## Milk metabolites of long-lived, low-yielding dairy cows (Bos taurus), positive-mode LC-MS

Milk was pooled from each cow's daily milkings in a fixed volume ratio, from long-lived dairy cows with persistently low milk yield. The wider study set these cows against long-lived high-yielding herdmates and linked gut microbial activity to circulating and milk metabolites. Extracts were analysed by untargeted reverse-phase LC-MS in positive ion mode.

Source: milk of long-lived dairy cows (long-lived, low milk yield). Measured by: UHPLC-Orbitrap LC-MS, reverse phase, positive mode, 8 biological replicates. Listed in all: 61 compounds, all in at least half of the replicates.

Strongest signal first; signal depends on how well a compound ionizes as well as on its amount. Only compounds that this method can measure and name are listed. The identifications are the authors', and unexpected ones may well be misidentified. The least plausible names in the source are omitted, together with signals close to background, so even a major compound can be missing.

Rank	Compound
1	Glycerophosphocholine
2	PC 16:0_18:1
3	DG 18:0_18:3
4	CAR 2:0
5	Creatine
6	Choline
7	Carnitine
8	PC 32:0
9	LPC 16:0
10	CAR 4:0
11	CAR 3:0
12	Pantothenic acid
13	LPE 18:1
14	DG 18:1_18:2
15	2-Methylbutyrylcarnitine
16	Uric acid
17	DG 18:0_18:2
18	LPE 18:2
19	LPC 18:1
20	Hippuric acid
21	LPC 18:2
22	Betaine
23	Nicotinamide
24	LPE 16:0
25	Uracil
26	Creatinine
27	Riboflavin
28	Phenylacetylglycine
29	7-Methylguanine
30	LPC 18:0
31	LPC 14:0
32	N-Acetylneuraminic acid
33	Phenylalanine
34	Tyrosine
35	Adenosine
36	Pyridoxal
37	Glutamic acid
38	Acetoacetic acid
39	LPE 18:0
40	Proline
41	1-Methyladenosine
42	Methionine
43	Nicotinamide riboside
44	4-Pyridoxic acid
45	Arginine
46	Glycerol 1-phosphate
47	Tryptophan
48	Lumichrome
49	Guanine
50	Pipecolic acid
51	Leu-Pro
52	Sphingosine
53	4'-Phosphopantothenic acid
54	5'-Methylthioadenosine
55	Hypoxanthine
56	Citrulline
57	Histidine
58	Spermidine
59	Trimethylamine N-oxide
60	Xanthine
61	Glycine

Glycerophosphocholine, phosphatidylcholine, choline, acetylcarnitine, carnitine and creatine lead the list, all familiar water-soluble and phospholipid constituents of bovine milk. Diacylglycerols with C18 chains reflect the milk fat fraction, while hippuric acid and phenylacetylglycine are host conjugates of microbial aromatic metabolites. Lumichrome, a light-breakdown product of riboflavin, is detected alongside riboflavin itself.